**Metabolites identified in the reef coral Acropora digitifera by reverse-phase LC-MS in negative ion mode**

Acropora digitifera is a reef-building stony coral whose tissue hosts photosynthetic dinoflagellate symbionts and a bacterial community. Fragments from colonies split from one parent coral were kept in aquaria at 25 °C or heated to 32 °C for 13 days, and were sampled at the start and end of the experiment. The frozen fragments were ground under liquid nitrogen, extracted with methanol–water and analysed by reverse-phase liquid chromatography–mass spectrometry in negative ion mode. The names listed here are those reported across all samples together.

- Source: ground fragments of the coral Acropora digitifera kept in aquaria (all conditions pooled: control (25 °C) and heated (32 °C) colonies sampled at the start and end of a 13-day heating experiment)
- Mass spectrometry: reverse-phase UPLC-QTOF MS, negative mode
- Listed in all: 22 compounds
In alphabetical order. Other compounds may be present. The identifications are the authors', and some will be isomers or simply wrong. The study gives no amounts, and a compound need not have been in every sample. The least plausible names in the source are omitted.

- EPA
- Guanine
- Hypoxanthine
- Inosine
- LPC 14:0
- LPC 16:0
- LPC 16:1
- LPC 18:0
- LPC 18:1
- LPC 18:2
- LPC 20:4
- LPC 20:5
- LPC 22:5
- LPC O-16:0
- LPC O-18:0
- LPE 16:0
- LPE 18:1
- LPE 20:4
- PC 16:0_20:5
- PC 16:0_22:6
- Taurine
- Tryptophan

Most identifications are lysophospholipids, several carrying polyunsaturated chains such as 20:4, 20:5 and 22:5, alongside intact phosphatidylcholines with 20:5 or 22:6 chains and free EPA. Taurine, a common osmolyte in marine invertebrates, also appears, together with purine breakdown products such as hypoxanthine and inosine. The extract covers the whole holobiont, so host, algal symbiont and bacterial compounds cannot be told apart.